**Tyr-Pro**

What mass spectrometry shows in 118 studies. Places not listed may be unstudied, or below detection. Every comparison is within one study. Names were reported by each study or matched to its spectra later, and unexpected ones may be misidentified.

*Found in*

feces (Mus musculus) — 19 studies
feces (Homo sapiens) — 13 studies
cecal contents (Mus musculus) — 6 studies
colon contents (Mus musculus) — 5 studies
rumen fluid (Bos taurus) — 3 studies
liver (Mus musculus) — 3 studies
cecal contents (Gallus gallus) — 2 studies
saliva (Homo sapiens) — 2 studies
feces (Rattus norvegicus) — 2 studies
colon contents (Sus scrofa) — 2 studies
intestinal contents (Acrossocheilus fasciatus) — 1 study
salivary gland (Aedes aegypti) — 1 study
cultured cells (Alexandrium pacificum) — 1 study
feces (Andrias davidianus) — 1 study
hindgut (Apis mellifera) — 1 study
abdomen (Apis mellifera) — 1 study
whole plant (Arabidopsis thaliana) — 1 study
leaf (Arabidopsis thaliana) — 1 study
leaf (Arabidopsis thaliana with Pseudomonas syringae) — 1 study
polyp (Aurelia coerulea) — 1 study
polyp (Aurelia coerulea with Bacillus paramycoides) — 1 study
fruiting body (Auricularia heimuer) — 1 study
leaf (Avena sativa) — 1 study
whole larva (Bombyx mori) — 1 study
rumen fluid (Bos grunniens) — 1 study
rectal contents (Bos taurus) — 1 study
jejunal contents (Bos taurus) — 1 study
antler tip mesenchyme (Cervus nippon) — 1 study
cultured cells (Chlorella sp.) — 1 study
hindgut (Cyprinus carpio) — 1 study
hindgut (Cyprinus carpio with Aeromonas hydrophila) — 1 study
gut (Eisenia fetida) — 1 study
biofilm (Enterococcus faecalis) — 1 study
cultured cells (Escherichia coli) — 1 study
leaf (Ginkgo biloba) — 1 study
cultured cells (Hannaella zeae) — 1 study
colorectal tumor (Homo sapiens) — 1 study
vagina (Homo sapiens) — 1 study
HEK293 cells (Homo sapiens) — 1 study
diabetic foot ulcer (Homo sapiens with Staphylococcus aureus) — 1 study
cultured cells (Microcystis aeruginosa) — 1 study
intestinal contents (Micropterus salmoides) — 1 study
hepatocellular carcinoma (Mus musculus) — 1 study
colon (Mus musculus) — 1 study
intestine (Mus musculus) — 1 study
intestinal contents (Mus musculus) — 1 study
colonic contents (Mus musculus) — 1 study
gut contents (Mus musculus) — 1 study
cultured cells (Nostoc sp.) — 1 study
longissimus dorsi muscle (Oryctolagus cuniculus) — 1 study
rumen fluid (Ovis aries) — 1 study
feces (Ovis aries) — 1 study
gill (Penaeus vannamei) — 1 study
mycelium (Penicillium italicum) — 1 study
cultured cells (Proteus mirabilis) — 1 study
cultured cells (Pseudomonas umsongensis) — 1 study
colon (Rattus norvegicus) — 1 study
shoot (Secale cereale) — 1 study
liver (Silurus meridionalis) — 1 study
cultured cells (Staphylococcus aureus) — 1 study
cultured cells (Streptomyces ambofaciens) — 1 study
cultured cells (Streptomyces clavuligerus) — 1 study
feces (Sus scrofa) — 1 study
cecal content (Sus scrofa) — 1 study
anther (Triticum aestivum with Fusarium graminearum) — 1 study

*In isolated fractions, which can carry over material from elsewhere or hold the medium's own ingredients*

cultured cells, culture medium (Saccharomyces cerevisiae) — 2 studies
cell suspension culture, soluble fraction (Arabidopsis thaliana) — 1 study
cultured cells, culture medium (Bacillus sp. HC-1) — 1 study
cultured cells, extracellular vesicles (Bacillus subtilis) — 1 study
cultured cells, culture medium (Enterococcus faecium) — 1 study
leaf, nanovesicles (Eruca vesicaria subsp. sativa) — 1 study
cultured cells, culture medium (Gordonia sp. HAEJ-1) — 1 study
cultured cells, culture medium (Lacticaseibacillus rhamnosus) — 1 study
leaf surface, surface exudates (Lactuca sativa with Escherichia coli) — 1 study
cultured cells, culture medium (Leucobacter sp. HA-1 with Bacillus sp. HC-1) — 1 study
cultured cells, culture medium (Leucobacter sp. HA-1 with Gordonia sp. HAEJ-1) — 1 study
cultured cells, culture medium (Limosilactobacillus fermentum) — 1 study
cultured cells, culture medium (Myxococcus xanthus) — 1 study
cultured cells, culture medium (Saccharomyces cerevisiae with Weissella confusa) — 1 study
cultured cells, culture medium (Weissella confusa) — 1 study

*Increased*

Sphingomonas paucimobilis-conditioned vs uninoculated LB medium [LB broth culture supernatant for Sphingomonas paucimobilis]: 4.4-fold (n=3)
co-culture with Lactobacillus crispatus vs Gardnerella vaginalis alone [culture supernatants of vaginal bacteria]: 2.9-fold (n=3)
citZ deletion vs none, both in citB transposon mutant [Staphylococcus aureus Newman cells grown 12 h in TSB]: 3.7-fold (n=6)
P. syringae infection 12 h vs 0 h, Col-0 [rosette leaves of four-week-old Arabidopsis thaliana plants]: 1.9-fold (n=6)

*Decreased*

pvdA deletion vs wild type, both grown with 2.0 mg/L cadmium [cells of Pseudomonas umsongensis strain CR14]: 1.8-fold (n=6)